**TG 52:6**

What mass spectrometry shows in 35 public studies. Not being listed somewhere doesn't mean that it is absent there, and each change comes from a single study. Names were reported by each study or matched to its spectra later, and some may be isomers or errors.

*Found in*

• blood plasma (Homo sapiens)	6 studies
• blood serum (Homo sapiens)	4 studies
• liver (Mus musculus)	2 studies
• seedling (Arabidopsis thaliana)	1 study
• young adult (Caenorhabditis elegans)	1 study
• adult (Caenorhabditis elegans)	1 study
• cultured cells (Chaetoceros tenuissimus)	1 study
• seed (Chenopodium album)	1 study
• seed (Chenopodium formosanum)	1 study
• seed (Chenopodium quinoa)	1 study
• blood plasma (Gadus morhua)	1 study
• peripheral blood mononuclear cells (Homo sapiens)	1 study
• blood (Homo sapiens)	1 study
• Huh7 cells (Homo sapiens)	1 study
• HEK293T cells (Homo sapiens)	1 study
• skeletal muscle (Homo sapiens)	1 study
• heart left ventricle (Homo sapiens)	1 study
• breast milk (Homo sapiens)	1 study
• SH-SY5Y cells (Homo sapiens)	1 study
• OVCAR-8 cells (Homo sapiens)	1 study
• monocyte-derived macrophages (Homo sapiens with Mycobacterium tuberculosis)	1 study
• gastrocnemius muscle (Mus musculus)	1 study
• C2C12 cells (Mus musculus)	1 study
• heart (Mus musculus)	1 study
• blood plasma (Mus musculus)	1 study
• brown adipose tissue (Mus musculus)	1 study
• ovary (Mytilus edulis)	1 study
• testis (Mytilus edulis)	1 study
• leaf (Solanum lycopersicum)	1 study
• berry (Vitis vinifera)	1 study
• ocean water column (microbial community)	1 study

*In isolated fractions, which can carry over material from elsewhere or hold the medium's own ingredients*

• liver, microsomes (Gadus morhua)	1 study

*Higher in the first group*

• high-fat diet vs chow, wild type [blood plasma of male C57BL/6J background mice]: 1.9× (n=9)
• ahp2,3,5 triple mutant vs wild type, without NaCl [whole 11-day-old Arabidopsis thaliana seedlings grown on agar plates]: 5.3× (n=5)
• arr1,10,12 triple mutant vs wild type, without NaCl [whole 11-day-old Arabidopsis thaliana seedlings grown on agar plates]: 2.8× (n=5)
• ahp2,3,5 triple mutant vs wild type, both 200 mM NaCl for 24 h [whole 11-day-old Arabidopsis thaliana seedlings grown on agar plates]: 4.6× (n=5)
• arr1,10,12 triple mutant vs wild type, both 200 mM NaCl for 24 h [whole 11-day-old Arabidopsis thaliana seedlings grown on agar plates]: 3.2× (n=5)

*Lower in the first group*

• ob/ob vs wild type, both on chow diet [blood plasma of male C57BL/6J background mice]: 3× (n=7)
• ob/ob vs wild type, both on high-fat diet [blood plasma of male C57BL/6J background mice]: 6× (n=9)
• MMD re-expression vs empty vector, both in MMD knockout [human OVCAR-8 ovarian carcinoma cells]: 1.6× (n=3)

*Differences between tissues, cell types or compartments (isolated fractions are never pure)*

• ovary vs testis [Mytilus edulis]: 4.3× higher (n=43)